Title: PE 17:0_18:1

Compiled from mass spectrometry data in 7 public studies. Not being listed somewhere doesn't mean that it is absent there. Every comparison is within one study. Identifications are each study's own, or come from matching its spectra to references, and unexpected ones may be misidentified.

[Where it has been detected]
- SH-SY5Y cells (Homo sapiens); 1 study
- saliva (Homo sapiens); 1 study
- urine (Homo sapiens); 1 study
- OVCAR-8 cells (Homo sapiens); 1 study
- 786-O cells (Homo sapiens); 1 study
- kidney (Mus musculus); 1 study
- colon contents (Mus musculus); 1 study
- colon contents (Mus musculus with Trichinella spiralis); 1 study
- backfat (Sus scrofa); 1 study

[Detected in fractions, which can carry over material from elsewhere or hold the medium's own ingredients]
- flight muscle, mitochondria (Drosophila melanogaster); 1 study

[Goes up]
- human OVCAR-8 ovarian carcinoma cells | MMD knockout vs non-targeting control | 1.5× (n=3)

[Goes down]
- colon contents of male C57BL/6 mice | Trichinella spiralis infection (8 dpi) vs uninfected | 3.3× (n=6)
- mitochondria isolated from flight muscle of adult Drosophila melanogaster (5 days post-eclosion) | muscle PSS overexpression vs driver control | 2.7× (n=3)